== GM3 34:1;O2 ==

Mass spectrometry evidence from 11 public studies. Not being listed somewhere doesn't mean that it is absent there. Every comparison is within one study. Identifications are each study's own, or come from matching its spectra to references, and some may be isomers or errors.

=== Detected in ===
- lung (Canis lupus familiaris) — 1 study
- lung (Canis lupus familiaris with Toxocara canis) — 1 study
- breast cancer cell lines (Homo sapiens) — 1 study
- colorectal tumor (Homo sapiens) — 1 study
- LIM1215 cells (Homo sapiens) — 1 study
- breast milk (Homo sapiens) — 1 study
- blood plasma (Homo sapiens) — 1 study
- cancer-associated adipocytes (Mus musculus) — 1 study
- liver (Mus musculus) — 1 study
- kidney (Mus musculus) — 1 study
- eye (Mus musculus) — 1 study
- skeletal muscle satellite cells (Ovis aries) — 1 study